**3-Methyl-2-oxovaleric acid**

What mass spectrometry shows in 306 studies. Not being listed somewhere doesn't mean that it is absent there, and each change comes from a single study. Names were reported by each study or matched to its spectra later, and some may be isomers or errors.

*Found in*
blood plasma (Homo sapiens) — 27 studies
blood serum (Mus musculus) — 26 studies
blood serum (Homo sapiens) — 24 studies
feces (Mus musculus) — 23 studies
feces (Homo sapiens) — 20 studies
liver (Mus musculus) — 12 studies
blood plasma (Mus musculus) — 9 studies
urine (Homo sapiens) — 7 studies
cecal contents (Mus musculus) — 5 studies
colon contents (Mus musculus) — 5 studies
cecal contents (Gallus gallus) — 4 studies
rumen fluid (Bos taurus) — 3 studies
cultured cells (Escherichia coli) — 3 studies
feces (Rattus norvegicus) — 3 studies
blood serum (Rattus norvegicus) — 3 studies
hindgut (Apis mellifera) — 2 studies
blood serum (Gallus gallus) — 2 studies
saliva (Homo sapiens) — 2 studies
MDA-MB-231 cells (Homo sapiens) — 2 studies
intestinal contents (Mus musculus) — 2 studies
gastrocnemius muscle (Mus musculus) — 2 studies
cultured cells (Saccharomyces cerevisiae) — 2 studies
rhizosphere soil (microbial community with Salix matsudana) — 2 studies
forest soil (microbial community) — 2 studies
intestinal contents (Acrossocheilus fasciatus) — 1 study
leaf (Amaranthus caudatus) — 1 study
leaf (Amaranthus cruentus) — 1 study
leaf (Amaranthus hypochondriacus) — 1 study
feces (Andrias davidianus) — 1 study
whole plant (Arabidopsis thaliana) — 1 study
leaf (Arabidopsis thaliana) — 1 study
leaf (Arabidopsis thaliana with Pseudomonas syringae) — 1 study
cultured cells (Auxenochlorella pyrenoidosa) — 1 study
cultured cells (Bacillus siamensis) — 1 study
taproot (Beta vulgaris) — 1 study
midgut (Bombyx mori) — 1 study
liver (Bos taurus) — 1 study
rumen epithelium (Bos taurus) — 1 study
rectal contents (Bos taurus) — 1 study
blood serum (Bos taurus) — 1 study
blood plasma (Bos taurus) — 1 study
jejunal contents (Bos taurus) — 1 study
leaf (Bougainvillea spectabilis) — 1 study
cultured cells (Candidatus Fonsibacter ubiquis) — 1 study
blood serum (Canis lupus familiaris) — 1 study
rumen fluid (Capra hircus) — 1 study
leaf (Chimonobambusa quadrangularis) — 1 study
cultured cells (Chlorella) — 1 study
needle (Cryptomeria fortunei) — 1 study
hypocotyl (Cucurbita moschata) — 1 study
hindgut (Cyprinus carpio) — 1 study
hindgut (Cyprinus carpio with Aeromonas hydrophila) — 1 study
intestinal contents (Cyprinus carpio) — 1 study
larva (Danio rerio) — 1 study
whole body (Drosophila melanogaster) — 1 study
blood plasma (Equus caballus) — 1 study
feces (Felis catus) — 1 study
ileal contents (Gallus gallus) — 1 study
blood plasma (Gallus gallus) — 1 study
blood plasma (Gallus gallus with Mycoplasma synoviae) — 1 study
jejunal contents (Gallus gallus) — 1 study
leaf (Glycine max) — 1 study
root (Glycine max) — 1 study
seed (Glycine max) — 1 study
stem (Glycine max) — 1 study
cultured cells (Hannaella zeae) — 1 study
cultured cells (Heterosigma akashiwo) — 1 study
HEK293 cells (Homo sapiens) — 1 study
T47D cells (Homo sapiens) — 1 study
HAP1 cells (Homo sapiens) — 1 study
NCI-H2452 cells (Homo sapiens) — 1 study
nasal lavage fluid (Homo sapiens) — 1 study
vagina (Homo sapiens) — 1 study
HCT116 cells (Homo sapiens) — 1 study
colostrum (Homo sapiens) — 1 study
dried blood spot (Homo sapiens) — 1 study
breast milk (Homo sapiens) — 1 study
synovial fluid (Homo sapiens) — 1 study
skin fibroblasts (Homo sapiens) — 1 study
glioma cells (Homo sapiens) — 1 study
kidney (Homo sapiens) — 1 study
biliary organoids (Homo sapiens) — 1 study
bronchial epithelial lining fluid (Homo sapiens) — 1 study
sputum (Homo sapiens) — 1 study
Ramos cells (Homo sapiens) — 1 study
skin (Homo sapiens) — 1 study
patient-derived xenograft tumor (Homo sapiens with Mus musculus) — 1 study
breast tumor (Homo sapiens) — 1 study
meconium (Homo sapiens) — 1 study
cerebrospinal fluid (Homo sapiens) — 1 study
cerebrospinal fluid (Homo sapiens with Trypanosoma brucei) — 1 study
oropharynx (Homo sapiens) — 1 study
MCF-7 cells (Homo sapiens) — 1 study
glioblastoma xenograft (Homo sapiens with Mus musculus) — 1 study
nasal mucus (Homo sapiens) — 1 study
H9 embryonic stem cells (Homo sapiens) — 1 study
follicular fluid (Homo sapiens) — 1 study
pancreas (Homo sapiens) — 1 study
Panc 10.05 cells (Homo sapiens) — 1 study
ISE6 cells (Ixodes scapularis) — 1 study
ISE6 cells (Ixodes scapularis with Anaplasma phagocytophilum) — 1 study
ISE6 cells (Ixodes scapularis with Borrelia burgdorferi) — 1 study
ISE6 cells (Ixodes scapularis with Rickettsia buchneri) — 1 study
leaf (Kandelia obovata) — 1 study
mycelium (Kitasatospora aureofaciens) — 1 study
cultured cells (Klebsiella pneumoniae) — 1 study
cultured cells (Komagataella phaffii) — 1 study
hemolymph (Macrobrachium rosenbergii) — 1 study
seed (Medicago truncatula) — 1 study
enthesis interstitial fluid (Mus musculus) — 1 study
brown adipocytes (Mus musculus) — 1 study
hematopoietic stem cells (Mus musculus) — 1 study
feces (Mus musculus with Chlamydia muridarum) — 1 study
BV-2 cells (Mus musculus) — 1 study
brain (Mus musculus) — 1 study
MC3T3-E1 cells (Mus musculus) — 1 study
gut contents (Mus musculus) — 1 study
stomach (Mus musculus) — 1 study
epididymal white adipose tissue (Mus musculus) — 1 study
skeletal muscle (Mus musculus) — 1 study
visceral white adipose tissue (Mus musculus) — 1 study
embryonic stem cells (Mus musculus) — 1 study
prostate (Mus musculus) — 1 study
fetal serum (Mus musculus) — 1 study
quadriceps muscle (Mus musculus) — 1 study
striatum (Mus musculus) — 1 study
articular cartilage (Mus musculus) — 1 study
testis (Mus musculus) — 1 study
kidney (Mus musculus) — 1 study
cultured cells (Mycobacterium tuberculosis) — 1 study
leaf (Nicotiana tabacum) — 1 study
cultured cells (Nostoc sp.) — 1 study
blood plasma (Oryctolagus cuniculus) — 1 study
grain (Oryza sativa) — 1 study
leaf (Osmanthus fragrans) — 1 study
rumen fluid (Ovis aries) — 1 study
colonic contents (Ovis aries) — 1 study
rumen contents (Ovis aries) — 1 study
hepatopancreas (Penaeus vannamei) — 1 study
cultured cells (Prochlorococcus marinus) — 1 study
cultured cells (Proteus mirabilis) — 1 study
colon (Rattus norvegicus) — 1 study
cecal content (Rattus norvegicus) — 1 study
kidney (Rattus norvegicus) — 1 study
intestinal contents (Rattus norvegicus) — 1 study
urine (Rattus norvegicus) — 1 study
blood plasma (Rattus norvegicus) — 1 study
callus (Rhododendron bailiense) — 1 study
gill (Scapharca subcrenata) — 1 study
intestinal contents (Siniperca chuatsi) — 1 study
root (Sorghum bicolor) — 1 study
cultured cells (Staphylococcus aureus) — 1 study
cultured cells (Streptomyces coelicolor) — 1 study
blood serum (Sus scrofa) — 1 study
feces (Sus scrofa) — 1 study
blood plasma (Sus scrofa) — 1 study
biceps femoris muscle (Sus scrofa) — 1 study
milk (Sus scrofa) — 1 study
longissimus dorsi muscle (Sus scrofa) — 1 study
heart (Sus scrofa) — 1 study
immature Sertoli cells (Sus scrofa) — 1 study
ileum (Sus scrofa) — 1 study
cultured cells (Synechococcus sp.) — 1 study
cultured cells (Tetraselmis chuii) — 1 study
leaf (Triticum aestivum) — 1 study
bloodstream form (Trypanosoma brucei) — 1 study
mycelium (Verticillium dahliae) — 1 study
cane (Vitis vinifera) — 1 study
leaf (Vitis vinifera) — 1 study
agricultural soil (microbial community) — 1 study

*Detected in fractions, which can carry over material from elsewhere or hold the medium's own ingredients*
cultured cells, culture medium (Akkermansia muciniphila) — 1 study
cultured cells, outer membrane vesicles (Escherichia coli) — 1 study
cultured cells, culture medium (Escherichia coli) — 1 study
seawater, dissolved metabolites (Gorgonia ventalina) — 1 study
urine, extracellular vesicles (Homo sapiens) — 1 study
Ect1/E6E7 cells, culture medium (Homo sapiens) — 1 study
Ect1/E6E7 cells, culture medium (Homo sapiens with Gardnerella vaginalis) — 1 study
Ect1/E6E7 cells, culture medium (Homo sapiens with Lactobacillus crispatus) — 1 study
End1/E6E7 cells, culture medium (Homo sapiens) — 1 study
End1/E6E7 cells, culture medium (Homo sapiens with Gardnerella vaginalis) — 1 study
End1/E6E7 cells, culture medium (Homo sapiens with Lactobacillus crispatus) — 1 study
VK2/E6E7 cells, culture medium (Homo sapiens) — 1 study
VK2/E6E7 cells, culture medium (Homo sapiens with Gardnerella vaginalis) — 1 study
VK2/E6E7 cells, culture medium (Homo sapiens with Lactobacillus crispatus) — 1 study
skin-derived precursor-derived hepatic cells, culture medium (Homo sapiens) — 1 study
cultured cells, outer membrane vesicles (Lactococcus lactis) — 1 study
cultured cells, culture medium (Morganella morganii) — 1 study
adipocytes differentiated from stromal vascular cells, culture medium (Mus musculus) — 1 study
cultured cells, culture medium (Proteus mirabilis) — 1 study
cultured cells, culture medium (Providencia stuartii) — 1 study
cultured cells, culture medium (Pseudarthrobacter oxydans) — 1 study
seawater, dissolved metabolites (Pseudodiploria strigosa) — 1 study
cultured cells, culture medium (Rhizopus microsporus) — 1 study
cultured cells, culture medium (Saccharomyces cerevisiae) — 1 study
cultured cells, extracellular vesicles (Shewanella oneidensis) — 1 study
seawater, dissolved metabolites (Siderastrea siderea) — 1 study
cultured cells, culture medium (Sphingomonas montis) — 1 study
cultured cells, culture medium (Streptomyces sp. HU2014) — 1 study

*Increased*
after maximal exercise vs at rest, endurance athletes — venous blood serum of healthy adult men — 1.7-fold (n=11)
after maximal exercise vs at rest, sprinters — venous blood serum of healthy adult men — 1.5-fold (n=8)
lactational mastitis in remission vs healthy — human breast milk from lactating women — 2.3-fold (n=15)
light (14 h light/10 h dark, 40 days) vs continuous darkness — seedling-derived callus of Rhododendron bailiense — 2.6-fold (n=6)
day 6 stationary phase vs exponential growth, control — Saccharomyces cerevisiae cells expressing analog-sensitive PKA — 6.8-fold (n=4)
nitrogen stress vs nutrient replete — cultured cells of the raphidophyte Heterosigma akashiwo CCMP2393 — 2.4-fold (n=3)
high-fat diet vs standard diet, wild type — epididymal white adipose tissue of adult male C57BL/6J mice — 2.7-fold (n=5)
inflammatory bowel disease vs healthy controls — human feces — 4.1-fold (n=43)
yogurt (fermented) vs non-fermented milk — lyophilized dairy products made from cow's milk — 1.7-fold (n=5)
oligomycin (1 µM overnight) vs untreated, wild type — human Ramos Burkitt lymphoma cells — 2.4-fold (n=4)

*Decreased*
chronic kidney disease vs healthy — human serum — 1.9-fold (n=9)
Charles River (hyperparasitemia-susceptible) vs Jackson (resistant) vendor mice — blood serum of 7-week-old female C57BL/6 mice — 1.5-fold (n=6)
12 h after re-feeding vs day 6 stationary phase, control — Saccharomyces cerevisiae cells expressing analog-sensitive PKA — 3.7-fold (n=4)
cefoperazone in drinking water vs clean water — feces of mice — 7.4-fold (n=5)
live vs heat-inactivated oral C. muridarum, day 7 — feces of female C57BL/6J mice — 2.3-fold (n=6)
hypoxic-ischemic brain damage vs sham surgery, both given saline — colonic and rectal feces of neonatal Wistar rats — 1.9-fold (n=6)
sulfasalazine 500 mg/kg vs vehicle, both with 3% DSS colitis — feces of male BALB/c mice — 1.8-fold (n=8)
colonized with full BeeCom vs microbiota-deprived — hindguts of gnotobiotic Apis mellifera carnica worker bees — 2-fold (n=10)
esca scorched leaves vs healthy vines — leaves of field-grown Vitis vinifera 'Malvasia Fina' vines — 2-fold (n=6)
esca scorched vs chlorotic leaves — leaves of field-grown Vitis vinifera 'Malvasia Fina' vines — 1.7-fold (n=6)
intermittent fasting vs control — liver tissue of mice with MAFLD-associated hepatocellular carcinoma — 2.7-fold (n=5)
methylation-defective PKM2 (3RK) vs wild-type PKM2, both re-expressed in PKM2 knockout cells — human MCF-7 breast cancer cells — 2.1-fold (n=4)
high-protein low-oil substitution line vs Suinong14 — roots of Glycine max plants at 85 days — 1.7-fold (n=6)
storage at 12 °C vs 5 °C, both for 40 d — taproots of greenhouse-grown sugarbeet (Beta vulgaris) plants — 2.4-fold (n=6)